**Azelaic acid (entries 1 to 169 of 338)**

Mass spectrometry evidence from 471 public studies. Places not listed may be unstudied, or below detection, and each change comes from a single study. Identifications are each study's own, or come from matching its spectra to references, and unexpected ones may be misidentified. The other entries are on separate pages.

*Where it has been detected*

• feces (Mus musculus)  43 studies
• feces (Homo sapiens)  38 studies
• blood serum (Mus musculus)  35 studies
• blood serum (Homo sapiens)  34 studies
• blood plasma (Homo sapiens)  28 studies
• cecal contents (Mus musculus)  13 studies
• urine (Homo sapiens)  11 studies
• colon contents (Mus musculus)  11 studies
• blood plasma (Mus musculus)  9 studies
• liver (Mus musculus)  9 studies
• rumen fluid (Bos taurus)  8 studies
• blood serum (Rattus norvegicus)  8 studies
• cecal contents (Gallus gallus)  7 studies
• saliva (Homo sapiens)  5 studies
• leaf (Arabidopsis thaliana)  4 studies
• blood plasma (Bos taurus)  4 studies
• cecal contents (Rattus norvegicus)  4 studies
• feces (Rattus norvegicus)  4 studies
• blood serum (Sus scrofa)  4 studies
• blood serum (Bos taurus)  3 studies
• brain (Mus musculus)  3 studies
• colon (Mus musculus)  3 studies
• intestinal contents (Mus musculus)  3 studies
• blood plasma (Rattus norvegicus)  3 studies
• blood plasma (Sus scrofa)  3 studies
• feces (Sus scrofa)  3 studies
• leaf (Arabidopsis thaliana with Pseudomonas syringae)  2 studies
• feces (Bos taurus)  2 studies
• rumen fluid (Capra hircus)  2 studies
• blood serum (Capra hircus)  2 studies
• seed (Chenopodium quinoa)  2 studies
• head (Drosophila melanogaster)  2 studies
• root (Glycine max)  2 studies
• seed (Glycine max)  2 studies
• breast milk (Homo sapiens)  2 studies
• root (Medicago sativa)  2 studies
• placenta (Mus musculus)  2 studies
• heart (Mus musculus)  2 studies
• gastrocnemius muscle (Mus musculus)  2 studies
• quadriceps muscle (Mus musculus)  2 studies
• grain (Oryza sativa)  2 studies
• blood serum (Ovis aries)  2 studies
• leaf (Triticum aestivum)  2 studies
• agricultural soil (microbial community)  2 studies
• forest soil (microbial community)  2 studies
• intestinal contents (Acrossocheilus fasciatus)  1 study
• leaf (Amaranthus caudatus)  1 study
• seed (Amaranthus caudatus)  1 study
• leaf (Amaranthus cruentus)  1 study
• seed (Amaranthus cruentus)  1 study
• leaf (Amaranthus hypochondriacus)  1 study
• seed (Amaranthus hypochondriacus)  1 study
• feces (Andrias davidianus)  1 study
• whole body (Anopheles coluzzii with Plasmodium falciparum)  1 study
• hindgut (Apis mellifera)  1 study
• root (Arabidopsis thaliana)  1 study
• leaf (Arabidopsis thaliana with Botrytis cinerea)  1 study
• whole plant (Arabidopsis thaliana)  1 study
• seed (Arabidopsis thaliana)  1 study
• rosette (Arabidopsis thaliana)  1 study
• leaf (Avena sativa)  1 study
• liver (Bos grunniens)  1 study
• rumen fluid (Bos grunniens)  1 study
• milk (Bos grunniens)  1 study
• jejunum (Bos grunniens)  1 study
• jejunum (Bos grunniens with Escherichia coli)  1 study
• jejunum (Bos grunniens with Escherichia coli with Pediococcus pentosaceus)  1 study
• rectal contents (Bos taurus)  1 study
• milk (Bos taurus)  1 study
• leaf (Bougainvillea spectabilis)  1 study
• milk (Bubalus bubalis)  1 study
• leaf (Camellia sinensis)  1 study
• milk (Camelus bactrianus)  1 study
• blood plasma (Canis lupus familiaris)  1 study
• rectal contents (Capra hircus)  1 study
• milk (Capra hircus)  1 study
• feces (Capra hircus)  1 study
• shoot apical meristem (Carica papaya)  1 study
• seed (Chenopodium album)  1 study
• seed (Chenopodium formosanum)  1 study
• leaf (Chimonobambusa quadrangularis)  1 study
• pistil (Clematis)  1 study
• whole plant (Cremastra appendiculata)  1 study
• root (Cucurbita pepo)  1 study
• intestinal contents (Cyprinus carpio)  1 study
• tuber (Dioscorea polystachya)  1 study
• bulbil (Dioscorea polystachya)  1 study
• whole body (Drosophila melanogaster)  1 study
• leaf (Epimedium brevicornu)  1 study
• leaf (Epimedium brevicornu with Aspergillus cristatus)  1 study
• milk (Equus asinus)  1 study
• blood plasma (Equus caballus)  1 study
• milk (Equus caballus)  1 study
• blood serum (Felis catus)  1 study
• feces (Felis catus)  1 study
• root (Fragaria x ananassa)  1 study
• ileal contents (Gallus gallus)  1 study
• intestinal contents (Gallus gallus)  1 study
• cecum (Gallus gallus)  1 study
• jejunal contents (Gallus gallus)  1 study
• feces (Gallus gallus)  1 study
• tuber (Gastrodia elata with Heyndrickxia coagulans)  1 study
• leaf (Ginkgo biloba)  1 study
• fermented soybean (Glycine max)  1 study
• leaf (Glycine max)  1 study
• stem (Glycine max)  1 study
• HCCLM3 cells (Homo sapiens)  1 study
• myometrium (Homo sapiens)  1 study
• carotid atherosclerotic plaque (Homo sapiens)  1 study
• vagina (Homo sapiens)  1 study
• bronchoalveolar lavage fluid (Homo sapiens)  1 study
• colostrum (Homo sapiens)  1 study
• blood (Homo sapiens)  1 study
• dried blood spot (Homo sapiens)  1 study
• diabetic foot ulcer (Homo sapiens with Staphylococcus aureus)  1 study
• cerebrospinal fluid (Homo sapiens)  1 study
• thrombus (Homo sapiens)  1 study
• kidney (Homo sapiens)  1 study
• colon (Homo sapiens)  1 study
• bronchial epithelial lining fluid (Homo sapiens)  1 study
• nasal lavage fluid (Homo sapiens)  1 study
• sputum (Homo sapiens)  1 study
• Ramos cells (Homo sapiens)  1 study
• PC-3M cells (Homo sapiens)  1 study
• patient-derived xenograft tumor (Homo sapiens with Mus musculus)  1 study
• breast tumor (Homo sapiens)  1 study
• HepaRG cells (Homo sapiens)  1 study
• oropharynx (Homo sapiens)  1 study
• uterine fluid (Homo sapiens)  1 study
• milk (Homo sapiens)  1 study
• glioblastoma xenograft (Homo sapiens with Mus musculus)  1 study
• nasal mucus (Homo sapiens)  1 study
• colorectum (Homo sapiens)  1 study
• follicular fluid (Homo sapiens)  1 study
• pancreas (Homo sapiens)  1 study
• beer residue (Hordeum vulgare with Triticum dicoccon)  1 study
• ISE6 cells (Ixodes scapularis)  1 study
• ISE6 cells (Ixodes scapularis with Anaplasma phagocytophilum)  1 study
• ISE6 cells (Ixodes scapularis with Borrelia burgdorferi)  1 study
• ISE6 cells (Ixodes scapularis with Rickettsia buchneri)  1 study
• leaf (Kandelia obovata)  1 study
• shoot (Lotus burttii)  1 study
• shoot (Lotus corniculatus)  1 study
• shoot (Lotus creticus)  1 study
• shoot (Lotus filicaulis)  1 study
• shoot (Lotus japonicus)  1 study
• shoot (Lotus tenuis)  1 study
• shoot (Lotus uliginosus)  1 study
• flower bud (Malus domestica)  1 study
• feces (Manis javanica with Manis pentadactyla)  1 study
• leaf (Medicago sativa)  1 study
• seed (Medicago truncatula)  1 study
• intestinal contents (Micropterus salmoides)  1 study
• blood serum (Moschus berezovskii)  1 study
• duodenal contents (Mus musculus)  1 study
• jejunal contents (Mus musculus)  1 study
• ileal contents (Mus musculus)  1 study
• enthesis interstitial fluid (Mus musculus)  1 study
• stomach (Mus musculus)  1 study
• femur (Mus musculus)  1 study
• hepatocellular carcinoma (Mus musculus)  1 study
• feces (Mus musculus with Rhizopus microsporus)  1 study
• feces (Mus musculus with Limosilactobacillus fermentum)  1 study
• MSIE cells (Mus musculus)  1 study
• intestine (Mus musculus)  1 study
• lung (Mus musculus)  1 study
• colonic contents (Mus musculus)  1 study
• gut contents (Mus musculus)  1 study
• kidney (Mus musculus)  1 study